Serum metabolite changes after maximal exercise in male natural bodybuilders

Male natural bodybuilders performed a ramp cycling test to exhaustion after an overnight fast. Venous serum taken 5 minutes after the test was compared with serum from the same men at rest, using untargeted negative-mode LC-MS.

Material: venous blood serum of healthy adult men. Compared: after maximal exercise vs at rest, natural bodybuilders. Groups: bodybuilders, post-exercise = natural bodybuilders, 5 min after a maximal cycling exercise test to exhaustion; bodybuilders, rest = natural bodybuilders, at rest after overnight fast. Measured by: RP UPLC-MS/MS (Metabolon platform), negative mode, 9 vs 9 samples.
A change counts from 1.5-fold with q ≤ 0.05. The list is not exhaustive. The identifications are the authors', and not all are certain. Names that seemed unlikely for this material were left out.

Of 345 compounds compared, 13 were higher and 2 lower in “bodybuilders, post-exercise” than in “bodybuilders, rest”.

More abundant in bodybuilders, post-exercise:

| Molecule | Fold |
| --- | --- |
| Pyruvic acid | 18x |
| Lactic acid | 6.3x |
| 1-Carboxyethylphenylalanine | 4.6x |
| 1-Carboxyethylisoleucine | 4.3x |
| 1-Carboxyethylleucine | 4.3x |
| Malic acid | 4x |
| 1-Carboxyethyltyrosine | 3.4x |
| 1-Carboxyethylvaline | 3.1x |
| Glycerol | 2.7x |
| Hypoxanthine | 2.6x |
| Isocaproic acid | 2.1x |
| Pantothenic acid | 2.1x |
| Ketoleucine | 1.5x |

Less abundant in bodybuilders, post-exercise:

| Name | Fold |
| --- | --- |
| Oxalic acid | 1.6x |
| LPI 18:0 | 1.6x |

The increases centre on glycolytic end products (pyruvate, lactate) and on N-lactoyl derivatives of phenylalanine, leucine, isoleucine, tyrosine and valine. Malate, glycerol and hypoxanthine also rise, while oxalate and LPI 18:0 fall.